Positive-mode LC–MS comparison of super-premium and standard Chilean Cabernet Sauvignon wines

Cabernet Sauvignon grapes from vineyards across Chilean valleys were vinified identically at one experimental winery after the 2018 harvest. A winery's classification, based on each vineyard's historical quality and sensory evaluation, places the wines in quality tiers. This comparison contrasts the super-premium tier with the standard tier, using untargeted reversed-phase LC–MS in positive ion mode.

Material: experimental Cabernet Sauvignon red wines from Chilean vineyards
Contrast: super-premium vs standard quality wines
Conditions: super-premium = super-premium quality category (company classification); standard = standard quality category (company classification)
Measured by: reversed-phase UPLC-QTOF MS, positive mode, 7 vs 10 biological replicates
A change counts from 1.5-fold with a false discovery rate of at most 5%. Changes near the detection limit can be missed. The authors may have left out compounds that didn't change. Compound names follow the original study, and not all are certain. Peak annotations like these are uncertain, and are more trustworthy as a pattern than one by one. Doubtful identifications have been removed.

Of 49 compounds compared, 12 were higher and none lower in “super-premium” than in “standard”.

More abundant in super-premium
metabolite	factor
Tyr-Phe	6.5-fold
Vitisin B	4.3-fold
Catechin-ethyl-malvidin 3-glucoside or Epicatechin-ethyl-malvidin 3-glucoside	3-fold
Malvidin 3-(6''-p-coumaroyl)glucoside-ethyl-catechin	2.5-fold
Oxovitisin A	2.5-fold
Tryptophan	2.2-fold
Methylpyranomalvidin 3-glucoside	2.2-fold
3,5-Dihydroxybenzoic acid	1.8-fold
Leucine	1.7-fold
Pantothenic acid	1.7-fold
Carboxypyranomalvidin 3-(6''-acetyl)glucoside	1.7-fold
Vitisin A	1.6-fold

Anthocyanin-derived pigments dominate the compounds that are higher in the super-premium wines: vitisins A and B, oxovitisin A, methyl- and carboxy-pyranomalvidins, and ethyl-bridged malvidin–catechin adducts. The dipeptide Tyr-Phe and the free amino acids tryptophan and leucine are also higher.